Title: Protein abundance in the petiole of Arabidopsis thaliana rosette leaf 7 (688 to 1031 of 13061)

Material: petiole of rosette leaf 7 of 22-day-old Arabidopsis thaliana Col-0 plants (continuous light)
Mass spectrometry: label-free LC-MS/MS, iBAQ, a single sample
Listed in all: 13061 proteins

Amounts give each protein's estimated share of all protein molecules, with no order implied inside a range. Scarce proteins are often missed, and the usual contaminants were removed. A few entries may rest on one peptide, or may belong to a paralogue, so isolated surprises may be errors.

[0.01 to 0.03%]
symbol	accession	description
AAE3	Q9SMT7	Oxalate--CoA ligase
ABCG36	Q9XIE2	ABC transporter G family member 36
ABCI6	Q9CAF5	ABC transporter I family member 6, chloroplastic
accD	P56765	Acetyl-coenzyme A carboxylase carboxyl transferase subunit beta, chloroplastic
ACLA-3	O80526	ATP-citrate synthase alpha chain protein 3
ACR12	Q9LZ23	ACT domain-containing protein ACR12
ACS	B9DGD6	Acetyl-coenzyme A synthetase, chloroplastic/glyoxysomal
ADK2	Q9LZG0	Adenosine kinase 2
AGP31	Q9FZA2	Non-classical arabinogalactan protein 31
AHB2	O24521	Anaerobic nitrite reductase AHB2
AIM1	Q9ZPI6	Peroxisomal fatty acid beta-oxidation multifunctional protein AIM1
AIR12	Q94BT2	Auxin-induced in root cultures protein 12
ALDH12A1	Q8VZC3	Delta-1-pyrroline-5-carboxylate dehydrogenase 12A1, mitochondrial
ALDH3F1	Q70E96	Aldehyde dehydrogenase family 3 member F1
ALDH5F1	Q9SAK4	Succinate-semialdehyde dehydrogenase, mitochondrial
ALEU	Q8H166	Thiol protease aleurain
AMY3	Q94A41	Alpha-amylase 3, chloroplastic
AOC4	Q93ZC5	Allene oxide cyclase 4, chloroplastic
APA1	O65390	Aspartic proteinase A1
APF2	Q9LNJ3	Aspartyl protease family protein 2
APG	Q9LU14	GDSL esterase/lipase APG
APM1	Q8VZH2	Aminopeptidase M1
APT1	P31166	Adenine phosphoribosyltransferase 1, chloroplastic
APT3	Q9SUW2	Adenine phosphoribosyltransferase 3
APXT	Q42593	L-ascorbate peroxidase T, chloroplastic
ASPG1	Q9LS40	Protein ASPARTIC PROTEASE IN GUARD CELL 1
AT14A	AT3G28300	
AT1G03230	AT1G03230	
At1g08110	Q8H0V3	Lactoylglutathione lyase
At1g09620	F4I116	Leucine--tRNA ligase, cytoplasmic
At1g10590	AT1G10590	At1g10590/F20B24_1
At1g12230	AT1G12230	transaldolase
At1g14345	AT1G14345	NAD(P)-linked oxidoreductase superfamily protein
At1g19130	AT1G19130	RmlC-like jelly roll fold protein
At1g20050	O48962	Probable 3-beta-hydroxysteroid-Delta(8),Delta(7)-isomerase
At1g24360	P33207	3-oxoacyl-[acyl-carrier-protein] reductase, chloroplastic
At1g29880	O23627	Glycine--tRNA ligase, mitochondrial 1
At1g42960	AT1G42960	Inner membrane localized protein
At1g51650	Q96253	ATP synthase subunit epsilon, mitochondrial
At1g52360	Q9C827	Coatomer subunit beta'-2
At1g62020	Q94A40	Coatomer subunit alpha-1
At1g70730	Q9SGC1	Probable phosphoglucomutase, cytoplasmic 2
AT1G70770	AT1G70770	
AT1G74910	AT1G74910	
At1g75280	P52577	Isoflavone reductase homolog P3
At1g80480	AT1G80480	CobW C-terminal domain-containing protein
At2g19940	Q93Z70	Probable N-acetyl-gamma-glutamyl-phosphate reductase, chloroplastic
At2g20360	Q9SK66	NADH dehydrogenase [ubiquinone] 1 alpha subcomplex subunit 9, mitochondrial
At2g22230	AT2G22230	3-hydroxyacyl-[acyl-carrier-protein] dehydratase
At2g27680	AT2G27680	At2g27680/F15K20.22
At2g29340	F4IKM1	Tropinone reductase homolog At2g29340
At2g31390	Q9SID0	Probable fructokinase-1
At2g35810	AT2G35810	Ureidoglycolate hydrolase
At2g36580	AT2G36580	Pyruvate kinase
AT3G07480	AT3G07480	
At3g11710	Q9ZPI1	Lysine--tRNA ligase, cytoplasmic
At3g11930	AT3G11930	UspA domain-containing protein
At3g12800	Q9LTV6	Peroxisomal 2,4-dienoyl-CoA reductase [(3E)-enoyl-CoA-producing]
At3g13930	Q8RWN9	Dihydrolipoyllysine-residue acetyltransferase component 2 of pyruvate dehydrogenase complex, mitochondrial
At3g16850	AT3G16850	Pectin lyase-like superfamily protein
At3g17940	AT3G17940	Aldose 1-epimerase
At3g23300	Q8H118	Probable methyltransferase PMT1
AT3G52500	AT3G52500	
AT3G61820	AT3G61820	
At3g61870	AT3G61870	Plant/protein
At4g10480	Q9SZY1	Nascent polypeptide-associated complex subunit alpha-like protein 4
At4g13200	Q8LDV3	Uncharacterized protein At4g13200, chloroplastic
AT4G16450	AT4G16450	
At4g22670	Q93YR3	FAM10 family protein At4g22670
At4g25900	AT4G25900	glucose-6-phosphate 1-epimerase
At4g34450	Q0WW26	Coatomer subunit gamma
At4g38220	AT4G38220	N-acyl-aliphatic-L-amino acid amidohydrolase
At5g05010	Q93Y22	Coatomer subunit delta
AT5G08060	AT5G08060	
At5g09550	Q9LXC0	Guanosine nucleotide diphosphate dissociation inhibitor At5g09550
At5g12120	AT5G12120	(thale cress) hypothetical protein
AT5G13420	AT5G13420	
AT5G14030	AT5G14030	
At5g16450	Q9FFE0	Putative 4-hydroxy-4-methyl-2-oxoglutarate aldolase 2
At5g19140	AT5G19140	(thale cress) hypothetical protein
At5g27470	Q39230	Serine--tRNA ligase, cytoplasmic
At5g43830	AT5G43830	DUF3700 domain-containing protein
At5g44720	AT5G44720	(thale cress) hypothetical protein
At5g47190	Q8RXX5	Large ribosomal subunit protein bL19cy
At5g55070	Q9FLQ4	Dihydrolipoyllysine-residue succinyltransferase component of 2-oxoglutarate dehydrogenase complex 1, mitochondrial
At5g63180	Q93Z25	Probable pectate lyase 22
At5g64460	Q9FGF0	Phosphoglycerate mutase-like protein 1
At5g66530	AT5G66530	glucose-6-phosphate 1-epimerase
BAM3	O23553	Beta-amylase 3, chloroplastic
BCCP1	Q42533	Biotin carboxyl carrier protein of acetyl-CoA carboxylase 1, chloroplastic
BFRUCT3	Q43348	Acid beta-fructofuranosidase 3, vacuolar
CAC2	O04983	Biotin carboxylase, chloroplastic
CAC3	Q9LD43	Acetyl-coenzyme A carboxylase carboxyl transferase subunit alpha, chloroplastic
CAM6	Q03509	Calmodulin-6
CARA	Q9LVW7	Carbamoyl phosphate synthase small chain, chloroplastic
CARB	Q42601	Carbamoyl phosphate synthase arginine-specific large chain, chloroplastic
CCaP1	Q9SXE9	Cytosolic calcium-binding protein 1
CCD1	O65572	Carotenoid 9,10(9',10')-cleavage dioxygenase 1
CCT1	P28769	T-complex protein 1 subunit alpha
CCT2	Q940P8	T-complex protein 1 subunit beta
CCT3	Q84WV1	T-complex protein 1 subunit gamma
CCT4	Q9LV21	T-complex protein 1 subunit delta
CCT5	O04450	T-complex protein 1 subunit epsilon
CCT7	Q9SF16	T-complex protein 1 subunit eta
CGS1	P55217	Cystathionine gamma-synthase 1, chloroplastic
CHLD	Q9SJE1	Magnesium-chelatase subunit ChlD, chloroplastic
CHLI1	P16127	Magnesium-chelatase subunit ChlI-1, chloroplastic
CLC2	O04209	Clathrin light chain 2
CLPP4	Q94B60	ATP-dependent Clp protease proteolytic subunit 4, chloroplastic
COX2	P93285	Cytochrome c oxidase subunit 2
CP12-1	O22914	Calvin cycle protein CP12-1, chloroplastic
CPK3	Q42479	Calcium-dependent protein kinase 3
CRT3	O04153	Calreticulin-3
CSY4	P20115	Citrate synthase 4, mitochondrial
CuAOalpha2	F4IAX0	Amine oxidase [copper-containing] alpha 2, peroxisomal
CYOP	Q949P2	Probable cytosolic oligopeptidase A
CYP79F1	Q949U1	Dihomomethionine N-hydroxylase
CYP83B1	O65782	Cytochrome P450 83B1
CYS1	Q945Q1	Cysteine proteinase inhibitor 1
DEGP1	O22609	Protease Do-like 1, chloroplastic
DEGP2	O82261	Protease Do-like 2, chloroplastic
DHAD	Q9LIR4	Dihydroxy-acid dehydratase, chloroplastic
DHS2	Q00218	Phospho-2-dehydro-3-deoxyheptonate aldolase 2, chloroplastic
DIR20	Q9C891	Dirigent protein 20
DIT1	Q9LXV3	Dicarboxylate transporter 1, chloroplastic
DJ1A	Q9FPF0	Protein DJ-1 homolog A
DJ1F	Q9M1G8	DJ-1 protein homolog F
DPE2	Q8RXD9	4-alpha-glucanotransferase DPE2
DXR	Q9XFS9	1-deoxy-D-xylulose 5-phosphate reductoisomerase, chloroplastic
EMB1144	P57720	Chorismate synthase, chloroplastic
EMB1467	Q9FGI6	NADH dehydrogenase [ubiquinone] iron-sulfur protein 1, mitochondrial
emb2734	AT5G19820	
EMB3003	Q9C8P0	Dihydrolipoyllysine-residue acetyltransferase component 5 of pyruvate dehydrogenase complex, chloroplastic
EXPA1	Q9C554	Expansin-A1
EXPA3	O80932	Expansin-A3
EXPA5	Q38864	Expansin-A5
FBA3	Q9ZU52	Fructose-bisphosphate aldolase 3, chloroplastic
FBA5	O65581	Fructose-bisphosphate aldolase 5, cytosolic
FBA6	Q9SJQ9	Fructose-bisphosphate aldolase 6, cytosolic
FFC	P37107	Signal recognition particle subunit SRP54, chloroplastic
FKBP16-3	O22870	Peptidyl-prolyl cis-trans isomerase FKBP16-3, chloroplastic
FKBP62	Q38931	Peptidyl-prolyl cis-trans isomerase FKBP62
FLA1	Q9FM65	Fasciclin-like arabinogalactan protein 1
FLA13	Q9FFH6	Fasciclin-like arabinogalactan protein 13
FLA7	Q9SJ81	Fasciclin-like arabinogalactan protein 7
FLA9	Q9ZWA8	Fasciclin-like arabinogalactan protein 9
FTSH5	Q9FH02	ATP-dependent zinc metalloprotease FTSH 5, chloroplastic
GAL1	Q9SEE5	Galactokinase
GAMMACA3	Q94AU7	Gamma carbonic anhydrase 3, mitochondrial
GAMMACAL1	Q9FMV1	Gamma carbonic anhydrase-like 1, mitochondrial
GDH2	Q38946	Glutamate dehydrogenase 2
GDPDL3	Q9SZ11	Glycerophosphodiester phosphodiesterase GDPDL3
GEP	Q8VZF3	Probable glutamyl endopeptidase, chloroplastic
GGAT2	Q9S7E9	Glutamate--glyoxylate aminotransferase 2
GGH2	O65355	Gamma-glutamyl hydrolase 2
GLDP2	O80988	Glycine dehydrogenase (decarboxylating) 2, mitochondrial
GLT1	Q9LV03	Glutamate synthase 1 [NADH], chloroplastic
GLX2-2	O24496	Hydroxyacylglutathione hydrolase cytoplasmic
GLY3	Q9C8L4	Persulfide dioxygenase ETHE1 homolog, mitochondrial
GPX1	P52032	Phospholipid hydroperoxide glutathione peroxidase 1, chloroplastic
GRF1	P42643	14-3-3-like protein GF14 chi
GRF2	Q01525	14-3-3-like protein GF14 omega
GRF3	P42644	14-3-3-like protein GF14 psi
GRF6	P48349	14-3-3-like protein G-BOX factor 14 lambda
GRF7	Q96300	14-3-3-like protein GF14 nu
GRXC4	Q8LFQ6	Glutaredoxin-C4
GRXC5	Q8GWS0	Glutaredoxin-C5, chloroplastic
GRXS12	Q8LBS4	Monothiol glutaredoxin-S12, chloroplastic
GSA1	P42799	Glutamate-1-semialdehyde 2,1-aminomutase 1, chloroplastic
GSDA	Q94BU8	Guanosine deaminase
GSH2	P46416	Glutathione synthetase, chloroplastic
GSL-OH	Q9SKK4	Probable 2-oxoacid dependent dioxygenase
GSTU5	P46421	Glutathione S-transferase U5
HCF244	O65502	Protein HIGH CHLOROPHYLL FLUORESCENCE PHENOTYPE 244, chloroplastic
HEMB1	Q9SFH9	Delta-aminolevulinic acid dehydratase 1, chloroplastic
HEME1	Q93ZB6	Uroporphyrinogen decarboxylase 1, chloroplastic
HINT1	Q8GUN2	Adenylylsulfatase HINT1
HISN1B	Q8GSJ1	ATP phosphoribosyltransferase 2, chloroplastic
HPR2	Q9CA90	Glyoxylate/hydroxypyruvate reductase A HPR2
HSP70-3	O65719	Heat shock 70 kDa protein 3
HSP70-7	Q9LTX9	Heat shock 70 kDa protein 7, chloroplastic
HXK1	Q42525	Hexokinase-1
IAR4	Q8H1Y0	Pyruvate dehydrogenase E1 component subunit alpha-2, mitochondrial
IMPA2	F4JL11	Importin subunit alpha-2
ISPH	Q94B35	4-hydroxy-3-methylbut-2-enyl diphosphate reductase, chloroplastic
JAL22	O80950	Jacalin-related lectin 22
KAB1	O23016	Probable voltage-gated potassium channel subunit beta
KAS2	Q9C9P4	3-oxoacyl-[acyl-carrier-protein] synthase II, chloroplastic
LAP2	Q944P7	Leucine aminopeptidase 2, chloroplastic
LEA14	O03983	Probable desiccation-related protein LEA14
LHCA2	Q9SYW8	Photosystem I chlorophyll a/b-binding protein 2, chloroplastic
LTPG1	Q9C7F7	Non-specific lipid transfer protein GPI-anchored 1
LTPG6	F4I082	Non-specific lipid transfer protein GPI-anchored 6
LYM1	Q93ZH0	LysM domain-containing GPI-anchored protein 1
MAP1B	Q9FV52	Methionine aminopeptidase 1B, chloroplastic
MBP1	Q9SAV0	Myrosinase-binding protein 1
MES2	O80476	Methylesterase 2
MOD1	Q9SLA8	Enoyl-[acyl-carrier-protein] reductase [NADH], chloroplastic
MPH1	Q9FL44	Protein MAINTENANCE OF PSII UNDER HIGH LIGHT 1
MSRB2	Q9C5C8	Peptide methionine sulfoxide reductase B2, chloroplastic
MUR1	P93031	GDP-mannose 4,6 dehydratase 2
NCL	Q8L636	Sodium/calcium exchanger NCL
NDPK2	O64903	Nucleoside diphosphate kinase II, chloroplastic
NIA2	P11035	Nitrate reductase [NADH] 2
NIT3	P46010	Nitrilase 3
NMT3	Q9C6B9	Phosphoethanolamine N-methyltransferase 3
NSP4	O04316	Thiohydroximate-O-sulfate sulfur/sulfate-lyase (nitrile-forming) NSP4
NTF2A	Q9FZK4	Nuclear transport factor 2A
NTRC	O22229	NADPH-dependent thioredoxin reductase 3
OASC	Q43725	Cysteine synthase, mitochondrial
OEP163	O48528	Outer envelope pore protein 16-3, chloroplastic/mitochondrial
OPR3	Q9FUP0	12-oxophytodienoate reductase 3
OST48	Q944K2	Dolichyl-diphosphooligosaccharide--protein glycosyltransferase 48 kDa subunit
OTC	O50039	Ornithine transcarbamylase, chloroplastic
PAA2	O81147	Proteasome subunit alpha type-6-B
PAB2	P42731	Polyadenylate-binding protein 2
PAC1	O81148	Proteasome subunit alpha type-4-A
PAF1	P34066	Proteasome subunit alpha type-1-A
PAP3	O82291	Probable plastid-lipid-associated protein 3, chloroplastic
PAP8	Q941D3	Probable plastid-lipid-associated protein 8, chloroplastic
PATL1	Q56WK6	Patellin-1
PBB1	O23710	Proteasome subunit beta type-7-A
PBC1	Q9XI05	Proteasome subunit beta type-3-A
PBE1	O23717	Proteasome subunit beta type-5-A
PBG1	Q7DLR9	Proteasome subunit beta type-4
PCNA	Q9M7Q7	Proliferating cellular nuclear antigen 1
PDC2	Q9FFT4	Pyruvate decarboxylase 2
PDF1.2C	Q9FI22	Defensin-like protein 17
PDH-E1 BETA	Q9C6Z3	Pyruvate dehydrogenase E1 component subunit beta-2, chloroplastic
PDIL2-3	O48773	Protein disulfide-isomerase 2-3
PDX11	O80448	Pyridoxal 5'-phosphate synthase subunit PDX1.1
PER32	Q9LHB9	Peroxidase 32
PGDH2	O04130	D-3-phosphoglycerate dehydrogenase 2, chloroplastic
PGMP	Q9SCY0	Phosphoglucomutase, chloroplastic
PHB3	O04331	Prohibitin-3, mitochondrial
PHOS34	Q8L4N1	Universal stress protein PHOS34
PIN1	Q9SL42	Peptidyl-prolyl cis-trans isomerase Pin1
PIP2-6	Q9ZV07	Probable aquaporin PIP2-6
PKP1	Q9LIK0	Plastidial pyruvate kinase 1, chloroplastic
PKP2	Q9FLW9	Plastidial pyruvate kinase 2
PMDH1	O82399	Malate dehydrogenase 1, peroxisomal
PME18	Q1JPL7	Pectinesterase/pectinesterase inhibitor 18
POP2	Q94CE5	Gamma-aminobutyrate transaminase POP2, mitochondrial
PORC	O48741	Protochlorophyllide reductase C, chloroplastic
PP2A4	P48578	Serine/threonine-protein phosphatase PP2A-4 catalytic subunit
PPA2	P21216	Soluble inorganic pyrophosphatase 2
PPC1	Q9MAH0	Phosphoenolpyruvate carboxylase 1
PPC3-1.2	Q9SIU8	Probable protein phosphatase 2C 20
PPD1	O23403	PsbP domain-containing protein 1, chloroplastic
PPOX1	P55826	Protoporphyrinogen oxidase 1, chloroplastic
PREP1	Q9LJL3	Presequence protease 1, chloroplastic/mitochondrial
PRS4	Q680A5	Ribose-phosphate pyrophosphokinase 4
PSBR	P27202	Photosystem II 10 kDa polypeptide, chloroplastic
PSBT	Q39195	Photosystem II 5 kDa protein, chloroplastic
PUMP1	O81845	Mitochondrial uncoupling protein 1
PURA	Q96529	Adenylosuccinate synthetase, chloroplastic
QCR7-1	Q9SUU5	Cytochrome b-c1 complex subunit 7-1, mitochondrial
QCR9	Q9LXJ2	Cytochrome b-c1 complex subunit 9, mitochondrial
RABC1	O23657	Ras-related protein RABC1
RABE1C	P28186	Ras-related protein RABE1c
RABG3F	Q9LS94	Ras-related protein RABG3f
RACK1C	Q9LV28	Small ribosomal subunit protein RACK1x
RBG8	Q03251	Glycine-rich RNA-binding protein 8
RBP45B	Q9SAB3	Polyadenylate-binding protein RBP45B
RBP45C	Q93W34	Polyadenylate-binding protein RBP45C
RCCR	Q8LDU4	Red chlorophyll catabolite reductase, chloroplastic
RHM1	Q9SYM5	Trifunctional UDP-glucose 4,6-dehydratase/UDP-4-keto-6-deoxy-D-glucose 3,5-epimerase/UDP-4-keto-L-rhamnose-reductase RHM1
RHM2	Q9LPG6	Trifunctional UDP-glucose 4,6-dehydratase/UDP-4-keto-6-deoxy-D-glucose 3,5-epimerase/UDP-4-keto-L-rhamnose-reductase RHM2
RP1	O49562	Pyruvate, phosphate dikinase regulatory protein 1, chloroplastic
RPL13	Q9SYL9	Large ribosomal subunit protein uL13c
RPL13AA	Q9SFU1	Large ribosomal subunit protein uL13z
RPL13AB	Q9LRX8	Large ribosomal subunit protein uL13y
RPL18	Q9SX68	Large ribosomal subunit protein uL18c
RPL19A	Q9SRX2	Large ribosomal subunit protein eL19x
RPL19C	P49693	Large ribosomal subunit protein eL19y
rpl22	P56795	Large ribosomal subunit protein uL22c
RPL22B	Q9M9W1	Large ribosomal subunit protein eL22z
RPL27	Q9FLN4	Large ribosomal subunit protein bL27c
RPL34B	Q9FE65	Large ribosomal subunit protein eL34y
RPL38A	O22860	Large ribosomal subunit protein eL38z/eL38y
RPL6A	Q9FZ76	Large ribosomal subunit protein eL6z
RPL7C	P60039	Large ribosomal subunit protein uL30x
RPN11	Q9LT08	26S proteasome non-ATPase regulatory subunit 14 homolog
RPN2	Q93Z16	Dolichyl-diphosphooligosaccharide--protein glycosyltransferase subunit 2
RPN6	Q9LP45	26S proteasome non-ATPase regulatory subunit 11 homolog
RPS10B	Q9FFS8	Small ribosomal subunit protein eS10y
RPS12C	Q9SKZ3	Small ribosomal subunit protein eS12y
RPS13	P42732	Small ribosomal subunit protein uS13c
RPS14A	Q9SIH0	Small ribosomal subunit protein uS11z
RPS16C	Q42340	Small ribosomal subunit protein uS9x
rps2	P56797	Small ribosomal subunit protein uS2c
RPS6	Q8VY91	Small ribosomal subunit protein bS6c
rps7-A	P61841	Small ribosomal subunit protein uS7cz/uS7cy
RPS7B	Q9M885	Small ribosomal subunit protein eS7y
rps8	P56801	Small ribosomal subunit protein uS8c
RPS9	Q9XJ27	Small ribosomal subunit protein uS9c
RPT1A	Q9SSB5	26S proteasome regulatory subunit 7 homolog A
RPT3	Q9SEI4	26S proteasome regulatory subunit 6B homolog
RPT4A	Q9SEI3	26S proteasome regulatory subunit 10B homolog A
RTNLB3	Q9SH59	Reticulon-like protein B3
SAL1	Q42546	3'(2'),5'-bisphosphate nucleotidase 1
SBT1.4	Q9LVJ1	Subtilisin-like protease SBT1.4
SBT1.7	O65351	Subtilisin-like protease SBT1.7
SBT1.8	Q9ZUF6	Subtilisin-like protease SBT1.8
SDH1-1	O82663	Succinate dehydrogenase [ubiquinone] flavoprotein subunit 1, mitochondrial
SDH2-1	Q8LBZ7	Succinate dehydrogenase [ubiquinone] iron-sulfur subunit 1, mitochondrial
SDH6	Q941A6	Succinate dehydrogenase subunit 6, mitochondrial
SEOB	Q9SS87	Protein SIEVE ELEMENT OCCLUSION B
SGT1B	Q9SUT5	Protein SGT1 homolog B
SKU5	Q9SU40	Monocopper oxidase-like protein SKU5
SMD1B	Q9SY09	Small nuclear ribonucleoprotein SmD1b
SOT17	Q9FZ80	Cytosolic sulfotransferase 17
SPP2	Q9SJ66	Probable sucrose-phosphatase 2
SPR1	Q9SJW3	Protein SPIRAL1
SQD1	O48917	UDP-sulfoquinovose synthase, chloroplastic
SSU1	Q9ZW85	3-isopropylmalate dehydratase small subunit 1
STR1	O64530	Thiosulfate/3-mercaptopyruvate sulfurtransferase 1, mitochondrial
SUMO1	P55852	Small ubiquitin-related modifier 1
SVR3	F4K410	Putative elongation factor TypA-like SVR3, chloroplastic
SYT1	Q9SKR2	Synaptotagmin-1
TGG3	Q3E8E5	Putative myrosinase 3
THF1	Q9SKT0	Protein THYLAKOID FORMATION 1, chloroplastic
TIC40	Q9FMD5	Protein TIC 40, chloroplastic
TIC62	Q8H0U5	Protein TIC 62, chloroplastic
TIF3C1	O49160	Eukaryotic translation initiation factor 3 subunit C
TIF3F1	O04202	Eukaryotic translation initiation factor 3 subunit F
TIF3K1	Q9SZA3	Eukaryotic translation initiation factor 3 subunit K
TL17	P81760	Thylakoid lumenal 17.4 kDa protein, chloroplastic
TMN12	F4JRE0	Transmembrane 9 superfamily member 12
TMN9	Q9C5N2	Transmembrane 9 superfamily member 9
TOC75-3	Q9STE8	Protein TOC75-3, chloroplastic
TSB2	P25269	Tryptophan synthase beta chain 2, chloroplastic
TSN1	Q8VZG7	Ribonuclease TUDOR 1
UBA1	P93028	Ubiquitin-activating enzyme E1 1
UBC36	Q9FZ48	Ubiquitin-conjugating enzyme E2 36
UCR1-1	Q94JS0	Cytochrome b-c1 complex subunit Rieske-1, mitochondrial
UCRQ-2	Q9FLB7	Cytochrome b-c1 complex subunit 8-2, mitochondrial
UCRY	Q94K78	Cytochrome b-c1 complex subunit 10, mitochondrial
UEV1C	Q9SJ44	Ubiquitin-conjugating enzyme E2 variant 1C
UGT74C1	Q9SKC1	UDP-glycosyltransferase 74C1
UXS3	Q9FIE8	UDP-glucuronic acid decarboxylase 3
VHA-D	Q9XGM1	V-type proton ATPase subunit D
VHA-d2	Q9LHA4	V-type proton ATPase subunit d2
WIN1	Q9M8M7	Acetylornithine aminotransferase, chloroplastic/mitochondrial